Small molecules in chicken lungs 12 hours after virulent Newcastle disease virus infection (positive-mode HILIC LC-MS)

Lungs were collected from specific-pathogen-free chickens 12 hours after infection with Herts/33, a velogenic strain of Newcastle disease virus. This avian paramyxovirus causes an acute, highly contagious disease in poultry. Lung extracts were profiled by untargeted HILIC mass spectrometry in positive ion mode.

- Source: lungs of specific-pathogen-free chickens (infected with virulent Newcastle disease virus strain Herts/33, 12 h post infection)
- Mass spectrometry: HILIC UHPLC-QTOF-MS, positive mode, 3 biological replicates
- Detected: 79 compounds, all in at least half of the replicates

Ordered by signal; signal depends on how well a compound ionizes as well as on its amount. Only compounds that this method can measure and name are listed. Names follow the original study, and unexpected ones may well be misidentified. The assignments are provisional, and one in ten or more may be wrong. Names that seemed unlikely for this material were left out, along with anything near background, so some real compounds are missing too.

Choline; Phosphocholine; Hypoxanthine; Carnitine; Arginine; AMP; Taurine; Carnosine; Anserine; CAR 2:0; 5'-Methylthioadenosine; Sphingosine; Glutathione disulfide; Glycerophosphocholine; LPC 18:0.
CAR 16:0; Adenine; LPC 18:1; Creatinine; Betaine; Glutamic acid; Inosine; Proline; Uracil; Pantothenic acid; 2-Methylbutyrylcarnitine; Phenylalanine; Leucine; CDP-choline; Cytidine.
UMP; CAR 18:0; 3-Methylhistidine; Leu-Leu; Uridine; Histidine; Dimethylglycine; Tyrosine; Histamine; Tryptophan; GMP; ADP; Lys-Leu; Phosphoethanolamine; LPE 16:0.
Pro-Asp; Threonine; Glutamine; Thymine; Serine; S-Adenosylhomocysteine; Ile-Glu; N-Acetylhistidine; Pro-Glu; CDP-ethanolamine; Pro-Ala; Hypotaurine; Alanine; NAD+; 1-Methylguanosine.
Glycerol 3-phosphate; CAR 10:0; Glutathione; N-Acetylglucosamine; Glycerophosphoethanolamine; Xanthine; gamma-Glu-Phe; Pipecolic acid; 5-Methyluridine; Asparagine; N2,N2-Dimethylguanosine; Biliverdin; cAMP; Glu-Ala; LPE 18:0.
Uric acid; S-Lactoylglutathione; FAD; Phosphocreatine.

The most intense signals are choline, phosphocholine, hypoxanthine and carnitine, with arginine, AMP and taurine next. Lysophosphatidylcholines and acylcarnitines of several chain lengths are also detected. Blood in the lung contributes to what is measured.